Metabolites on vaginal swabs from women with a pregnancy of unknown location that became a viable intrauterine pregnancy, without blood on the swab

A pregnancy of unknown location is when a pregnancy test is positive but transvaginal ultrasound shows no pregnancy in or outside the uterus. These mid-vaginal swabs came from women in that situation whose pregnancies later proved to be viable and intrauterine, and whose swabs showed no visible blood. Each swab was profiled directly, without extraction, by desorption electrospray ionisation mass spectrometry in negative ion mode, which readily detects organic acids, amino acids and lipids.

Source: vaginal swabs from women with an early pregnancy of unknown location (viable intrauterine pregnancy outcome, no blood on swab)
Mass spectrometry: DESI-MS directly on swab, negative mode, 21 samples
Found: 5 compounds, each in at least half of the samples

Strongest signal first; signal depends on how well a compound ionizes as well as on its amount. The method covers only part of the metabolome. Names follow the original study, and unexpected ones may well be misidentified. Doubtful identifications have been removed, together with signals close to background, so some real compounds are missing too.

Succinic acid
Glutamic acid
LPE 18:1
Heptadecanoic acid
Aspartic acid

The annotated features listed are led by succinic acid, glutamic acid and a lysophosphatidylethanolamine (LPE 18:1), with the odd-chain fatty acid heptadecanoic acid and aspartic acid far lower. Most annotations rest on accurate mass, some supported by fragmentation, so isomeric compounds cannot always be told apart.